== Field warming and metabolites in rice superior-spikelet grains at 30 days after flowering ==

Rice was grown under field warming during grain filling, by about 2 °C during the day and 4 °C at night, or at ambient temperature. Dehulled grains from superior spikelets were sampled 30 days after flowering, near the end of grain filling, and profiled by untargeted liquid chromatography–mass spectrometry in negative ion mode.

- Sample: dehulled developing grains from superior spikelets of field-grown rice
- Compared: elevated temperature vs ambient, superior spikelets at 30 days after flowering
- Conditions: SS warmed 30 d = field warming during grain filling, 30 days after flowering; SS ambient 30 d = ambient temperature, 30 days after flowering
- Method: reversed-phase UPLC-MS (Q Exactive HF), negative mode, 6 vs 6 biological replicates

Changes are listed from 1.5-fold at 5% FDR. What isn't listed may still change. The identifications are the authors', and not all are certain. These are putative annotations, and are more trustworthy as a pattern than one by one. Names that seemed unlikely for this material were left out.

Of 57 compounds compared, 6 were higher and 6 lower in “SS warmed 30 d” than in “SS ambient 30 d”.

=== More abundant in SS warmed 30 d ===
compound,factor
Inosine,10×
Vanillic acid,2.5×
2'-Deoxymugineic acid,1.9×
2-Oxoglutaric acid,1.7×
cis-Aconitic acid,1.6×
Syringic acid,1.5×

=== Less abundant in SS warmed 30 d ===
molecule,factor
12-Hydroxyjasmonic acid,1.9×
Uridine,1.7×
Succinic acid,1.6×
Glycerophosphoethanolamine,1.5×
Glyceric acid,1.5×
Fructose 6-phosphate,1.5×

The largest rise was in inosine. The phenolic acids vanillic and syringic acid, and the citric acid cycle intermediates 2-oxoglutaric and cis-aconitic acid, were higher in warmed grains, while uridine and succinic acid were lower.